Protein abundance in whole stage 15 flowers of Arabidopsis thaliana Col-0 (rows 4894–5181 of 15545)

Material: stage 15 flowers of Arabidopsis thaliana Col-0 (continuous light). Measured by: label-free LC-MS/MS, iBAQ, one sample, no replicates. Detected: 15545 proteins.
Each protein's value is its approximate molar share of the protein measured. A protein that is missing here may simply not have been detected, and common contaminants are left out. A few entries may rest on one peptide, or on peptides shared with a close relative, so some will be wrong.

4894. PCAP2, Plasma membrane-associated cation-binding protein 2  21 ppm
4895. At3g05760, AT3g05760/F10A16_5  21 ppm
4896. At4g25680, PPPDE domain-containing protein  21 ppm
4897. CNX3, Cyclic pyranopterin monophosphate synthase, mitochondrial  21 ppm
4898. PPD7, PsbP domain-containing protein 7, chloroplastic  21 ppm
4899. CPK10, Calcium-dependent protein kinase 10  21 ppm
4900. CINV2, Alkaline/neutral invertase CINV2  21 ppm
4901. RPS5B, Small ribosomal subunit protein uS7y  21 ppm
4902. RDL3, Probable cysteine protease RDL3  21 ppm
4903. At3g55020, Ypt/Rab-GAP domain of gyp1p superfamily protein  21 ppm
4904. At3g07570, Cytochrome b561 and DOMON domain-containing protein At3g07570  21 ppm
4905. BGLU16, Beta-glucosidase 16  21 ppm
4906. CID12, Polyadenylate-binding protein-interacting protein 12  21 ppm
4907. At3g28700, Protein arginine methyltransferase NDUFAF7  21 ppm
4908. AOC2, Allene oxide cyclase 2, chloroplastic  21 ppm
4909. At4g20330, Transcription initiation factor IIE subunit beta  21 ppm
4910. PBL11, Probable serine/threonine-protein kinase PBL11  21 ppm
4911. MTERF4, Transcription termination factor MTERF4, chloroplastic  21 ppm
4912. ATP23, Mitochondrial inner membrane protease ATP23  21 ppm
4913. ICR2, Interactor of constitutive active ROPs 2, chloroplastic  21 ppm
4914. At3g13410, 2-C-methyl-D-erythritol 4-phosphate cytidylyltransferase  21 ppm
4915. FOLB2, Dihydroneopterin aldolase 2  21 ppm
4916. RPS4D, Small ribosomal subunit protein eS4x  21 ppm
4917. LPAT1, 1-acyl-sn-glycerol-3-phosphate acyltransferase LPAT1, chloroplastic  21 ppm
4918. PPC3, Phosphoenolpyruvate carboxylase 3  21 ppm
4919. LSM6B, Sm-like protein LSM36B  21 ppm
4920. At1g60990, Putative transferase At1g60990, chloroplastic  21 ppm
4921. At2g12550, Uncharacterized protein At2g12550  21 ppm
4922. ZFN2, Zinc finger CCCH domain-containing protein 26  21 ppm
4923. PRN2, Pirin-like protein 2  21 ppm
4924. NAGLU, Alpha-N-acetylglucosaminidase  21 ppm
4925. At5g20140, (thale cress) hypothetical protein  21 ppm
4926. SCPL45, Serine carboxypeptidase-like 45  21 ppm
4927. At4g01700, Glycoside hydrolase family 19 catalytic domain-containing protein  21 ppm
4928. At4g15930, Dynein light chain  21 ppm
4929. RAP74, Transcription initiation factor IIF subunit alpha  21 ppm
4930. SEC3A, Exocyst complex component SEC3A  21 ppm
4931. At3g53560, Uncharacterized protein  21 ppm
4932. At2g20050/At2g20040, Protein phosphatase 2C and cyclic nucleotide-binding/kinase domain-containing protein  21 ppm
4933. At2g40980, At2g40980  21 ppm
4934. At1g67950, RRM domain-containing protein  21 ppm
4935. At2g01190, AT2G01190 protein  21 ppm
4936. At1g06650, 1-aminocyclopropane-1-carboxylate oxidase homolog 3  21 ppm
4937. CYP59, Peptidyl-prolyl cis-trans isomerase CYP59  21 ppm
4938. SURF1, Surfeit locus protein 1  21 ppm
4939. At3g58600, Adaptin ear-binding coat-associated protein 1 NECAP-1  21 ppm
4940. MSRA3, Peptide methionine sulfoxide reductase A3  21 ppm
4941. CSN6B, COP9 signalosome complex subunit 6b  21 ppm
4942. KIN14B, Kinesin-like protein KIN-14B  21 ppm
4943. At5g64690, Uncharacterized protein  21 ppm
4944. RRP41, Exosome complex component RRP41 homolog  21 ppm
4945. RABA2B, Ras-related protein RABA2b  21 ppm
4946. ATRPAC42  21 ppm
4947. FCLY, Farnesylcysteine lyase  21 ppm
4948. At3g19120, AT3g19120/MVI11_3  21 ppm
4949. AT3G15690  21 ppm
4950. VHA-d1, V-type proton ATPase subunit d1  21 ppm
4951. At3g56820, AT3g56820/T8M16_150  21 ppm
4952. POLD1, DNA polymerase delta catalytic subunit  21 ppm
4953. AT1G45688  21 ppm
4954. At2g19385, At2g19385  21 ppm
4955. LECRK41, L-type lectin-domain containing receptor kinase IV.1  21 ppm
4956. ndhH, NAD(P)H-quinone oxidoreductase subunit H, chloroplastic  21 ppm
4957. At5g22040, At5g22040  21 ppm
4958. NAT3, Nucleobase-ascorbate transporter 3  21 ppm
4959. At2g34310, Uncharacterized protein  21 ppm
4960. CRRSP35, Putative cysteine-rich repeat secretory protein 35  21 ppm
4961. RPS26A, Small ribosomal subunit protein eS26y  21 ppm
4962. At1g02475, Polyketide cyclase/dehydrase and lipid transport superfamily protein  21 ppm
4963. At1g20760, Uncharacterized protein At1g20760  21 ppm
4964. ELP1, Elongator complex protein 1  21 ppm
4965. YLS8, Thioredoxin-like protein YLS8  21 ppm
4966. STN7, Serine/threonine-protein kinase STN7, chloroplastic  21 ppm
4967. SRP14, Signal recognition particle 14 kDa protein  21 ppm
4968. RD29A, Low-temperature-induced 78 kDa protein  21 ppm
4969. DAD1, Dolichyl-diphosphooligosaccharide--protein glycosyltransferase subunit DAD1  21 ppm
4970. rpoC1, DNA-directed RNA polymerase subunit beta'  21 ppm
4971. KCS12, 3-ketoacyl-CoA synthase 12  21 ppm
4972. HO1, Heme oxygenase 1, chloroplastic  21 ppm
4973. At4g28450, DDB1- and CUL4-associated factor 13  21 ppm
4974. At4g04614, At4g04614  21 ppm
4975. At1g25420, Uncharacterized protein At1g25420  21 ppm
4976. CYSD2, Bifunctional L-3-cyanoalanine synthase/cysteine synthase D2  21 ppm
4977. At5g49540, ER membrane protein complex subunit 6  21 ppm
4978. At4g09340, Uncharacterized protein AT4g09340  21 ppm
4979. At1g29320, At1g29320  21 ppm
4980. AT5G64910  21 ppm
4981. DHDPS1, 4-hydroxy-tetrahydrodipicolinate synthase 1, chloroplastic  21 ppm
4982. LIL3.1, Light-harvesting complex-like protein 3 isotype 1, chloroplastic  21 ppm
4983. RRP6L2, Protein RRP6-like 2  21 ppm
4984. PPC6-1, Probable protein phosphatase 2C 33  21 ppm
4985. EXLA2, Expansin-like A2  21 ppm
4986. SCD2, Coiled-coil domain-containing protein SCD2  21 ppm
4987. LEA14, Probable desiccation-related protein LEA14  21 ppm
4988. At1g35420, Carboxymethylenebutenolidase homolog  21 ppm
4989. At1g78210, Uncharacterized protein At1g78210  21 ppm
4990. IQM3, IQ domain-containing protein IQM3  21 ppm
4991. At3g15590, Pentatricopeptide repeat-containing protein At3g15590, mitochondrial  21 ppm
4992. SS4, Probable starch synthase 4, chloroplastic/amyloplastic  21 ppm
4993. At2g41040, Uncharacterized methyltransferase At2g41040, chloroplastic  21 ppm
4994. At1g60620, DNA-directed RNA polymerases I and III subunit RPAC1  21 ppm
4995. AT5G17900  21 ppm
4996. At2g43630, Nucleusenvelope protein  21 ppm
4997. OFUT15, O-fucosyltransferase 15  21 ppm
4998. At3g05625, At3g05625  21 ppm
4999. CKB1, Casein kinase II subunit beta-1  21 ppm
5000. AHL9, AT-hook motif nuclear-localized protein 9  21 ppm
5001. IGMT5, Indole glucosinolate O-methyltransferase 5  21 ppm
5002. THIM, Hydroxyethylthiazole kinase  21 ppm
5003. PME31, Pectinesterase 31  21 ppm
5004. At2g03420, Uncharacterized protein At2g03420  21 ppm
5005. SYD, Chromatin structure-remodeling complex protein SYD  21 ppm
5006. At5g11910, Alpha/beta-Hydrolases superfamily protein  21 ppm
5007. At1g65220, W2 domain-containing protein  20 ppm
5008. ADF4, Actin-depolymerizing factor 4  20 ppm
5009. SBT1.2, Subtilisin-like protease SBT1.2  20 ppm
5010. ARD4, Acireductone dioxygenase 4  20 ppm
5011. ATP6-2, ATP synthase subunit a-2  20 ppm
5012. At1g53400, AT1G53400 protein  20 ppm
5013. HISN3, 1-(5-phosphoribosyl)-5-[(5-phosphoribosylamino)methylideneamino] imidazole-4-carboxamide isomerase HISN3, chloroplastic  20 ppm
5014. At1g76470, NAD(P)-binding Rossmann-fold superfamily protein  20 ppm
5015. UPF2, Regulator of nonsense transcripts UPF2  20 ppm
5016. At3g09580, (thale cress) hypothetical protein  20 ppm
5017. At1g05730, FAM136A-like protein (DUF842)  20 ppm
5018. ESFL6, EMBRYO SURROUNDING FACTOR 1-like protein 6  20 ppm
5019. At2g42990, GDSL esterase/lipase At2g42990  20 ppm
5020. ALB3, Inner membrane protein ALBINO3, chloroplastic  20 ppm
5021. GH3.6, Indole-3-acetic acid-amido synthetase GH3.6  20 ppm
5022. SAC9, Probable phosphoinositide phosphatase SAC9  20 ppm
5023. ABCG7, ABC transporter G family member 7  20 ppm
5024. TTL, Uric acid degradation bifunctional protein TTL  20 ppm
5025. CESA3, Cellulose synthase A catalytic subunit 3 [UDP-forming]  20 ppm
5026. ACP3, Acyl carrier protein 3, chloroplastic  20 ppm
5027. At5g14240, Uncharacterized protein At5g14240  20 ppm
5028. AAO4, Aldehyde oxidase 4  20 ppm
5029. HSP90-1, Heat shock protein 90-1  20 ppm
5030. At2g46000, At2g46000  20 ppm
5031. EIF4G, Eukaryotic translation initiation factor 4G  20 ppm
5032. PDS5E, Sister chromatid cohesion protein PDS5 homolog E  20 ppm
5033. ESFL8, EMBRYO SURROUNDING FACTOR 1-like protein 8  20 ppm
5034. AT4G17140  20 ppm
5035. FKBP42, Peptidyl-prolyl cis-trans isomerase FKBP42  20 ppm
5036. COB, Protein COBRA  20 ppm
5037. ARID4, AT-rich interactive domain-containing protein 4  20 ppm
5038. TOP1A, DNA topoisomerase 1 alpha  20 ppm
5039. CDC48E, Cell division control protein 48 homolog E  20 ppm
5040. At5g11240, Uncharacterized protein At5g11240  20 ppm
5041. RH42, DEAD-box ATP-dependent RNA helicase 42  20 ppm
5042. CYP86A8, Cytochrome P450 86A8  20 ppm
5043. PME46, Probable pectinesterase/pectinesterase inhibitor 46  20 ppm
5044. At3g07660, Flocculation protein (DUF1296)  20 ppm
5045. HIPL1, HIPL1 protein  20 ppm
5046. CKA3, Casein kinase II subunit alpha-3  20 ppm
5047. COX11, Cytochrome c oxidase assembly protein COX11, mitochondrial  20 ppm
5048. AT5G59840  20 ppm
5049. IBL1, Transcription factor IBH1-like 1  20 ppm
5050. At1g12800, Uncharacterized protein At1g12800  20 ppm
5051. PBB2, Proteasome subunit beta type-7-B  20 ppm
5052. At4g25180, At4g25180  20 ppm
5053. AT1G34220  20 ppm
5054. POT3, Potassium transporter 3  20 ppm
5055. GRV2, DnaJ homolog subfamily C GRV2  20 ppm
5056. PIFI, Protein POST-ILLUMINATION CHLOROPHYLL FLUORESCENCE INCREASE, chloroplastic  20 ppm
5057. At2g32850, non-specific serine/threonine protein kinase  20 ppm
5058. COG8, Conserved oligomeric Golgi complex subunit 8  20 ppm
5059. At5g55670, (thale cress) hypothetical protein  20 ppm
5060. At2g33630, 3-beta hydroxysteroid dehydrogenase/isomerase domain-containing protein  20 ppm
5061. OXA1L, Mitochondrial inner membrane protein OXA1-like  20 ppm
5062. SCRL2, Defensin-like protein 226  20 ppm
5063. MEBL, Membrane protein of ER body-like protein  20 ppm
5064. VIII-1, Myosin-1  20 ppm
5065. ENODL11, Early nodulin-like protein 11  20 ppm
5066. At1g02870, Nucleolar protein 16  20 ppm
5067. GH3.17, Indole-3-acetic acid-amido synthetase GH3.17  20 ppm
5068. SWAP1, SUPPRESSOR-OF-WHITE-APRICOT/SURP RNA-binding domain containing protein 1  20 ppm
5069. At4g38370, Phosphoglycerate mutase family protein  20 ppm
5070. IF3-2, Translation initiation factor IF3-2, chloroplastic  20 ppm
5071. BHLH3, Transcription factor bHLH3  20 ppm
5072. PER66, Peroxidase 66  20 ppm
5073. RRC1, Protein RRC1  20 ppm
5074. PER63, Peroxidase 63  20 ppm
5075. ASMT, Acetylserotonin O-methyltransferase  20 ppm
5076. AEE9, Probable acyl-activating enzyme 9  20 ppm
5077. TIP2-2, Probable aquaporin TIP2-2  20 ppm
5078. ACD32.1  20 ppm
5079. KIN13A, Kinesin-like protein KIN-13A  20 ppm
5080. At1g51240, F11M15.10 protein  20 ppm
5081. CABIN1, Calcineurin-binding protein 1  20 ppm
5082. WDR55, WD repeat-containing protein 55  20 ppm
5083. ndhK, NAD(P)H-quinone oxidoreductase subunit K, chloroplastic  20 ppm
5084. At2g44760, Dihydroorotate dehydrogenase (DUF3598)  20 ppm
5085. AGL11, Agamous-like MADS-box protein AGL11  20 ppm
5086. QSOX2, Sulfhydryl oxidase 2  20 ppm
5087. At5g19150, ATP-dependent (S)-NAD(P)H-hydrate dehydratase  20 ppm
5088. RPS7, Small ribosomal subunit protein uS7m  20 ppm
5089. At4g30600, AT4g30600/F17I23_60  20 ppm
5090. LRK10L-2.6, Protein SUPPRESSOR OF NPR1-1 CONSTITUTIVE 4  20 ppm
5091. At2g35900, Mal d 1-associated protein  20 ppm
5092. AT2G39851  20 ppm
5093. ABCC4, ABC transporter C family member 4  20 ppm
5094. rpoC2, DNA-directed RNA polymerase subunit beta''  20 ppm
5095. BETAC-AD, Beta-adaptin-like protein C  20 ppm
5096. HUA1, Zinc finger CCCH domain-containing protein 37  20 ppm
5097. At1g71350, At1g71350  20 ppm
5098. GNL1, ARF guanine-nucleotide exchange factor GNL1  20 ppm
5099. NSH3, Nucleoside hydrolase 3  20 ppm
5100. EMB2369, Leucine--tRNA ligase, chloroplastic/mitochondrial  20 ppm
5101. AT5G64420  20 ppm
5102. SPH8, S-protein homolog 8  20 ppm
5103. NRPA2, DNA-directed RNA polymerase I subunit 2  20 ppm
5104. GHR1, LRR receptor-like serine/threonine-protein kinase GHR1  20 ppm
5105. At3g15180, ARM repeat superfamily protein  20 ppm
5106. At5g14450, GDSL esterase/lipase At5g14450  20 ppm
5107. At1g20370, F14O10.3 protein  20 ppm
5108. UGT74F2, UDP-glycosyltransferase 74F2  20 ppm
5109. AT5G50310  20 ppm
5110. At3g60440, Phosphoglycerate mutase family protein  20 ppm
5111. At1g48100, Polygalacturonase At1g48100  20 ppm
5112. FKFBP, 6-phosphofructo-2-kinase/fructose-2,6-bisphosphatase  20 ppm
5113. LPAT5, Probable 1-acyl-sn-glycerol-3-phosphate acyltransferase 5  20 ppm
5114. rpoB, DNA-directed RNA polymerase subunit beta  20 ppm
5115. At1g04780, (thale cress) hypothetical protein  20 ppm
5116. STR4A, Rhodanese-like domain-containing protein 4A, chloroplastic  20 ppm
5117. At3g03570, (thale cress) hypothetical protein  20 ppm
5118. RRP5, rRNA biogenesis protein RRP5  20 ppm
5119. THO6, THO complex subunit 6  20 ppm
5120. PSRP6, Large ribosomal subunit protein cL38  20 ppm
5121. YCF54, Protein YCF54, chloroplastic  20 ppm
5122. PDF1A, Peptide deformylase 1A, chloroplastic/mitochondrial  20 ppm
5123. ndhM, NAD(P)H-quinone oxidoreductase subunit M, chloroplastic  20 ppm
5124. LCKB2, Sphingoid long-chain bases kinase 2, mitochondrial  20 ppm
5125. RH24, DEAD-box ATP-dependent RNA helicase 24  20 ppm
5126. CSN2, COP9 signalosome complex subunit 2  20 ppm
5127. MOS2, Protein MOS2  20 ppm
5128. ARID3, AT-rich interactive domain-containing protein 3  20 ppm
5129. 4CLL9, 4-coumarate--CoA ligase-like 9  20 ppm
5130. INVH, Probable alkaline/neutral invertase A, chloroplastic  20 ppm
5131. At3g07568, (thale cress) hypothetical protein  20 ppm
5132. SPS4, Sucrose-phosphate synthase 4  20 ppm
5133. RH51, DEAD-box ATP-dependent RNA helicase 51  20 ppm
5134. EBP2, Probable rRNA-processing protein EBP2 homolog  20 ppm
5135. PHT2-1, Inorganic phosphate transporter 2-1, chloroplastic  20 ppm
5136. UKL1, Uridine/cytidine kinase UKL1, chloroplastic  20 ppm
5137. AT3G11450  20 ppm
5138. IPUT1, Inositol phosphorylceramide glucuronosyltransferase 1  20 ppm
5139. At1g77840, Probable eukaryotic translation initiation factor 5-2  20 ppm
5140. At2g39805, Protein YIP  20 ppm
5141. SCRL24, Putative defensin-like protein 230  20 ppm
5142. CPK1, Calcium-dependent protein kinase 1  20 ppm
5143. At2g35920, DExH-box ATP-dependent RNA helicase DExH1  19 ppm
5144. At2g25530, AFG1-like ATPase family protein  19 ppm
5145. RAF1.2, Rubisco accumulation factor 1.2, chloroplastic  19 ppm
5146. PSAE2, Photosystem I reaction center subunit IV B, chloroplastic  19 ppm
5147. At3g62240, Putative zinc-finger protein  19 ppm
5148. MAG5, Protein transport protein SEC16A homolog  19 ppm
5149. MURE, UDP-N-acetylmuramoyl-L-alanyl-D-glutamate--2,6-diaminopimelate ligase MurE homolog, chloroplastic  19 ppm
5150. At1g78800, Alpha-1,3/1,6-mannosyltransferase ALG2  19 ppm
5151. TOM2AH2, Tetraspanin-18  19 ppm
5152. GRP23, Pentatricopeptide repeat-containing protein At1g10270  19 ppm
5153. FSD3, Superoxide dismutase [Fe] 3, chloroplastic  19 ppm
5154. QRT3, Polygalacturonase QRT3  19 ppm
5155. PLIM2C, LIM domain-containing protein PLIM2c  19 ppm
5156. FEN1, Flap endonuclease 1  19 ppm
5157. PDL2, Pterin-4-alpha-carbinolamine dehydratase 2, mitochondrial  19 ppm
5158. PP2A5, Serine/threonine-protein phosphatase PP2A-5 catalytic subunit  19 ppm
5159. DXO1, NAD-capped RNA hydrolase DXO1  19 ppm
5160. NHL12, NDR1/HIN1-like protein 12  19 ppm
5161. LPPG, Lipid phosphate phosphatase gamma  19 ppm
5162. AT2G45730  19 ppm
5163. AT4G16330  19 ppm
5164. KEU, SNARE-interacting protein KEULE  19 ppm
5165. CYP71B28, Cytochrome P450 71B28  19 ppm
5166. NFD5, Small ribosomal subunit protein mS77 (rPPR2)  19 ppm
5167. ECT3, YTH domain-containing protein ECT3  19 ppm
5168. ECA3, Calcium-transporting ATPase 3, endoplasmic reticulum-type  19 ppm
5169. AT5G42090  19 ppm
5170. GAUT13, Probable galacturonosyltransferase 13  19 ppm
5171. At5g55140, Large ribosomal subunit protein uL30m  19 ppm
5172. CYP76C3, Cytochrome P450 76C3  19 ppm
5173. AT5G54940  19 ppm
5174. At2g16460, Uncharacterized protein  19 ppm
5175. Y3IP1, Ycf3-interacting protein 1, chloroplastic  19 ppm
5176. At4g10100, Molybdopterin synthase sulfur carrier subunit  19 ppm
5177. AT4G10060  19 ppm
5178. At4g32105, (thale cress) hypothetical protein  19 ppm
5179. At2g15270, PRKR-interacting protein 1  19 ppm
5180. At5g64160, (thale cress) hypothetical protein  19 ppm
5181. SQE3, Squalene epoxidase 3  19 ppm